**Lipids detected in human colorectal cancer organoids by reversed-phase negative-mode LC-MS**

Organoids derived from human colorectal tumours were grown in Matrigel and extracted with several sample-preparation protocols. The aim was to find a workable way to profile very small numbers of cells still embedded in their matrix. Lipids were separated on a C8 reversed-phase column and detected by high-resolution mass spectrometry in negative ion mode. Features not clearly above the signal of matrix-only blanks were filtered out.

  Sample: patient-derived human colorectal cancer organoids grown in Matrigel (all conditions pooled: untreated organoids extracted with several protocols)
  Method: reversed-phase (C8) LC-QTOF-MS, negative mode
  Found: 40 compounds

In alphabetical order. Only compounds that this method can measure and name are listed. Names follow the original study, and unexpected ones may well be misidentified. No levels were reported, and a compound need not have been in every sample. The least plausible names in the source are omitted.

  Cer 18:1;O2/16:0
  Cer 18:1;O2/22:0
  Cer 18:1;O2/24:0
  Cer 18:1;O2/24:1
  Cholesterol sulfate
  HexCer 18:1;O2/16:0
  HexCer 18:1;O2/24:0
  HexCer 18:1;O2/24:1
  PC 32:0
  PC 32:1
  PC 34:0
  PC 34:1
  PC 34:2
  PC 34:3
  PC 36:1
  PC 36:2
  PC 36:3
  PC 36:4
  PC 36:5
  PC 38:3
  PC 38:4
  PC 38:5
  PC 38:6
  PC 40:5
  PC O-34:2
  PC O-34:3
  PE 36:1
  PE 36:2
  PE 36:3
  PE 38:3
  PE 38:4
  PE P-36:4
  PI 34:2
  PI 36:2
  PI 38:3
  PI 38:4
  PS 36:1
  SM 34:1
  SM 42:1
  SM 42:2

Phosphatidylcholines dominate the list, together with phosphatidylethanolamines, phosphatidylinositols, sphingomyelins, ceramides and hexosylceramides, which is a typical membrane lipid profile of epithelial cells. Ether-linked and plasmalogen species such as PC O-34:2 and PE P-36:4 are also present.